# Caffeoylquinic acid

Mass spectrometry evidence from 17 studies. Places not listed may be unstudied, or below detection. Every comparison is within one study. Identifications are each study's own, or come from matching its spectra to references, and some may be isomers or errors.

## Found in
- tea infusion (Camellia sinensis)	1 study
- rumen fluid (Capra hircus)	1 study
- leaf (Chimonobambusa quadrangularis)	1 study
- tuber (Dioscorea polystachya)	1 study
- leaf (Epimedium brevicornu)	1 study
- fruit (Fragaria x ananassa)	1 study
- feces (Homo sapiens)	1 study
- leaf (Osmanthus fragrans)	1 study
- leaf (Plantago lanceolata)	1 study
- leaf (Populus deltoides)	1 study
- phloem (Populus deltoides)	1 study
- berry (Ribes nigrum)	1 study
- leaf (Solanum lycopersicum)	1 study
- whole plant (Spirodela polyrhiza)	1 study
- leaf (Triticum aestivum)	1 study
- stem (Vitex negundo)	1 study
- leaf (Vitex negundo)	1 study
- leaf (Vitis vinifera)	1 study
- rhizosphere soil (microbial community with Solanum lycopersicum)	1 study
- rhizosphere soil (microbial community with Solanum lycopersicum with Ralstonia solanacearum)	1 study

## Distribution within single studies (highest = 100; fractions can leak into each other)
- Vitex negundo: stem 100, leaf 22, flower 5

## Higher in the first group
- white vs full red stage, FaCMT3 mutant fruit, in fruit of cultivated strawberry (Fragaria x ananassa 'Benihoppe'): 8.7x (n=6)

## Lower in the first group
- after vs before solid-state fermentation with Aspergillus cristatus, in Epimedium brevicornu leaf material for solid-state fermentation: 75x (n=3)

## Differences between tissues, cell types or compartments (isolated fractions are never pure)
- flower vs stem, in Vitex negundo: 17x lower (n=3)
- flower vs leaf, in Vitex negundo: 3.4x lower (n=3)
- stem vs leaf, in Vitex negundo: 4.7x higher (n=3)